# Cobalamin limitation versus repletion in Thalassiosira pseudonana under low light: polar metabolites

Cultures of Thalassiosira pseudonana CCMP1335 were grown under low light in medium either limited or replete in cobalamin (vitamin B12), and polar metabolites were measured by HILIC positive-mode LC-MS. The diatom relies on a B12-dependent methionine synthase to remethylate homocysteine. When B12 is scarce, the methionine cycle, which supplies S-adenosylmethionine for methylation, is expected to slow.

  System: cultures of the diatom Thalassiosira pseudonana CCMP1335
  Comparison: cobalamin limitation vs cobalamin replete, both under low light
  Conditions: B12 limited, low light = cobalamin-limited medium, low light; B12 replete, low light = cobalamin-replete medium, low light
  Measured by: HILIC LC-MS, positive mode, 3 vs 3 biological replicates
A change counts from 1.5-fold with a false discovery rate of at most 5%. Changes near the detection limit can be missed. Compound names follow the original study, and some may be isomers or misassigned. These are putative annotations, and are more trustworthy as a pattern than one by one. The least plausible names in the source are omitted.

Of 20 compounds compared, 6 were higher and 3 lower in “B12 limited, low light” than in “B12 replete, low light”.

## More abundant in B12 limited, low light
compound	fold	consistent_replicates
S-Adenosylhomocysteine	9.4x	3/3
Choline	4.6x	3/3
Creatine	2.8x	3/3
Homarine	2.2x	3/3
Asparagine	1.6x	3/3
Arginine	1.6x	3/3

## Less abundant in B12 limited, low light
name	fold	consistent_replicates
Dimethylsulfoniopropionate	4.2x	3/3
Glutamine	2.1x	3/3
Homoserine	1.7x	3/3

S-adenosylhomocysteine, the product left after S-adenosylmethionine donates a methyl group, is the largest increase under limitation. This fits a bottleneck at the B12-dependent methionine synthase step. DMSP, a methionine-derived osmolyte, falls about fourfold, and glutamine and homoserine are also lower.